Lipids in human SU-DHL-6 lymphoma cells given imidazole ketone erastin with ferrostatin-1 versus imidazole ketone erastin alone

Imidazole ketone erastin (IKE) inhibits system xc-, depleting glutathione and causing ferroptosis through iron-dependent lipid peroxidation. Ferrostatin-1 is a radical-trapping antioxidant that stops lipid peroxidation and so blocks ferroptosis without restoring cysteine import. SU-DHL-6 diffuse large B cell lymphoma cells were treated for 24 hours with 500 nM IKE, alone or with 10 µM ferrostatin-1, and lipids were measured by positive-ion liquid chromatography–mass spectrometry.

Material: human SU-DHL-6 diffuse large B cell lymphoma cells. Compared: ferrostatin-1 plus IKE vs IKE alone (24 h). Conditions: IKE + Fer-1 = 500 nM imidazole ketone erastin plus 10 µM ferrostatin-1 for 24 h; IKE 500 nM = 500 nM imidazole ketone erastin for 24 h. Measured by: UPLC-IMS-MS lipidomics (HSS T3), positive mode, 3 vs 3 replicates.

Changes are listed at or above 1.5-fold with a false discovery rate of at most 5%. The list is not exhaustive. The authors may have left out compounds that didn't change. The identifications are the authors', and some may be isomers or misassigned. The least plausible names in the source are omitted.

Of 39 compounds tested, 16 were higher and none lower in “IKE + Fer-1” than in “IKE 500 nM”.

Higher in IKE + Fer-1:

| Metabolite | Fold change | Replicates agreeing | q |
| --- | --- | --- | --- |
| TG 16:0_18:1_20:4 | 2.1× | 3/3 | 0.0001 |
| TG 16:1_16:1_22:6 | 2× | 3/3 | 0.0005 |
| TG 16:1_16:1_18:2 | 1.9× | 3/3 | 0.0006 |
| TG 16:0_20:4_22:6 or TG 14:0_20:5_22:5 | 1.9× | 3/3 | 0.0006 |
| TG 14:0_20:3_22:6 | 1.8× | 3/3 | 0.0006 |
| TG 14:0_20:2_22:6 or TG 16:1_18:2_22:6 | 1.8× | 3/3 | 0.0005 |
| TG 16:1_16:1_20:4 | 1.8× | 3/3 | 0.0005 |
| TG 14:0_17:0_18:2 or TG 15:0_16:1_18:1 | 1.8× | 3/3 | 0.0005 |
| TG 16:0_18:1_22:6 | 1.7× | 3/3 | 0.0003 |
| TG 16:1_16:1_18:1 or TG 14:0_16:0_20:3 | 1.7× | 3/3 | 0.0005 |
| TG 16:0_16:0_20:4 | 1.7× | 3/3 | 0.0006 |
| TG 14:0_16:1_18:1 | 1.7× | 3/3 | 0.0006 |
| TG 16:0_18:1_20:5 | 1.7× | 3/3 | 0.0006 |
| TG 16:0_18:1_18:1 | 1.6× | 3/3 | 0.0006 |
| TG 14:0_18:1_18:1 or TG 14:0_16:0_20:2 | 1.6× | 3/3 | 0.0006 |
| PC 32:2 | 1.6× | 3/3 | 0.001 |

Nearly every lipid found higher with ferrostatin-1 is a triglyceride, and many carry polyunsaturated chains such as 20:4, 20:5 or 22:6. The exception is the phospholipid PC 32:2.